Metabolites detected in ripe blackcurrant (Ribes nigrum cv. Narve Viking) berries grown under natural long days at 18 °C, positive-ion LC-MS

Blackcurrant plants of cultivar Narve Viking were grown in pots in a phytotron and held at a constant 18 °C under natural long summer days (about 18 h) during the final three weeks of berry maturation. Ripe berries were freeze-dried, extracted in acidified aqueous methanol and analysed by untargeted reversed-phase liquid chromatography coupled to high-resolution mass spectrometry in positive ionisation mode, which suits the cationic anthocyanin pigments.

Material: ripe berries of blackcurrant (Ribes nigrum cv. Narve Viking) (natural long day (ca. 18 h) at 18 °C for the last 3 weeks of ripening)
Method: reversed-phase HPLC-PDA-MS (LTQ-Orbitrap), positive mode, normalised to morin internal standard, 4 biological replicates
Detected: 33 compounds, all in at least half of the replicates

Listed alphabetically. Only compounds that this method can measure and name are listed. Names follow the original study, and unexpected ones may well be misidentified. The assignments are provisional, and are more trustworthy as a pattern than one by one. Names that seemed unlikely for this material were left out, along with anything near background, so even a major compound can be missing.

Ascorbic acid; Astragalin; Caffeic acid glucoside; Catechin; Chlorogenic acid; Coumaroylglucose; Coumaroylquinic acid; Cyanidin 3-O-rutinoside; Cyanidin coumaroyl glucoside; Delphinidin 3-(6-p-coumaroyl)glucoside; Delphinidin 3-glucoside; Delphinidin 3-rutinoside; Epicatechin; Epigallocatechin; Ferulic acid; Gallic acid; Gallocatechin (tentative); Isorhamnetin glucoside.
Kaempferol; Kaempferol 3-O-rutinoside; Leucine; Myricetin; Myricetin 3-glucoside; Myricetin 3-rutinoside; Narcissin; Neochlorogenic acid; Peonidin 3-O-rutinoside; Petunidin 3-glucoside; Petunidin 3-rutinoside; Phenylalanine; Quercetin; Rutin; Tryptophan.

Positive mode picks up the berry's anthocyanins, mainly glucosides and rutinosides of delphinidin and cyanidin with smaller petunidin and peonidin forms, alongside flavonol glycosides, flavan-3-ols, hydroxycinnamates, ascorbic acid and the amino acids leucine, phenylalanine and tryptophan. Annotations rely largely on accurate mass, so some glycoside isomers remain tentative.